**Metabolites in dilute LB medium supplemented with Gordonia sp. HAEJ-1 cell lysate, uninoculated**

Gordonia sp. HAEJ-1 is a member of a sulfonamide-degrading bacterial consortium. It further degrades aromatic breakdown products and supplies growth factors to the primary degrader, Leucobacter sp. HA-1. Here 1/10 LB medium was supplemented with a filtered ultrasonic lysate of HAEJ-1 and incubated for 5 days at 30 °C without inoculation. The cell-free supernatant was then profiled by untargeted LC-MS in negative mode.

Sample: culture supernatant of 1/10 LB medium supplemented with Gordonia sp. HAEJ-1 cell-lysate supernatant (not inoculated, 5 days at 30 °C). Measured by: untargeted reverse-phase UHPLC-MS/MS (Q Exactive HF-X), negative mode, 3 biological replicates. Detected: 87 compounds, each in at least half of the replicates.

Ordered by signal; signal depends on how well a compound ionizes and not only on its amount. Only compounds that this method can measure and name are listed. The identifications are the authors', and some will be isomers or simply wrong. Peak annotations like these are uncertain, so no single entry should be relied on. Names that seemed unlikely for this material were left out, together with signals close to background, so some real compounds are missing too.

Glu-Val; 3'-GMP; Asp-Pro; Succinic acid; UMP; 3'-AMP; Malic acid; Tryptophan.
Val-Glu; Val-Gln; Leu-Thr; Glutamic acid; Uric acid; Gluconic acid; Thr-Val; GMP.
N-Acetyllysine; N-Acetylglutamic acid; Indole-3-acetic acid; Ser-Ile; Pantothenic acid; Tyr-Pro; Phenyllactic acid; Gln-Tyr.
Asn-Ile; Hypoxanthine; Trp-Ala; Glycerol 3-phosphate; N6-Acetyllysine; Asp-Trp; cAMP; Aspartic acid.
N2-Acetylornithine; Asn-Val; His-Pro; Cytidine 3'-monophosphate; N-Acetylleucine; Pro-Gln; Ala-Leu; Val-Asn.
Fumaric acid; 2-Isopropylmalic acid; Gly-Val; Asparagine; gamma-Glu-Leu; N-Acetylphenylalanine; Cytidine 2',3'-cyclic phosphate; dTMP.
Cyclo(Pro-Tyr); Leu-Lys; Leu-Ser; UDP; Asn-Ala; Asp-Met; Asn-Met; Glutaric acid.
Asn-Leu; Deoxyguanosine; Ser-Met; Met-Ala; dAMP; Tyr-Asn; Thr-Ile; Deoxyuridine.
Leu-Leu; His-Lys; Ser-Trp; Phe-Gly; Gln-Phe; Indolelactic acid; Ala-Thr; 2-Hydroxyglutaric acid.
UDP-N-acetylglucosamine; Ala-Trp; Val-Trp; Ser-Lys; Glu-Pro; Thr-Leu; Phe-Lys; 4-Hydroxyphenylacetic acid.
Asn-Pro; Asn-Phe; Tyr-Gly; Trp-Ser; Asn-Gly; Thr-Trp; Ile-Phe.

Ribonucleotides are prominent, including 3'-GMP, 3'-AMP and UMP, which are typical products of RNA breakdown and likely derive from the lysed cells. Dipeptides such as Glu-Val and Asp-Pro, along with succinate and malate, make up much of the remainder.